## Androsterone glucuronide

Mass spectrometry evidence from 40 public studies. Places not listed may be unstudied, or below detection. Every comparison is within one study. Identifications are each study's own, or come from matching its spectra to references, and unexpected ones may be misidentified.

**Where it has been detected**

• blood plasma (Homo sapiens) | 19 studies
• blood serum (Homo sapiens) | 16 studies
• urine (Homo sapiens) | 6 studies
• blood plasma (Homo sapiens with Trypanosoma brucei) | 1 study
• semen (Homo sapiens) | 1 study

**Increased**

• chronic kidney disease vs healthy, in human serum: 5.1-fold (n=9)

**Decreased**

• transplant recipients at acute GVHD onset vs healthy sibling donors, in human EDTA blood plasma from adults in HLA-identical sibling stem cell transplant pairs: 1.7-fold (n=26)
• endurance athletes vs untrained men, at rest, in venous blood serum of healthy adult men: 2.2-fold (n=7)
• natural bodybuilders vs untrained men, at rest, in venous blood serum of healthy adult men: 2.4-fold (n=7)
• fatal vs asymptomatic COVID-19, in serum of adult COVID-19 patients without major comorbidities: 1.7-fold (n=16)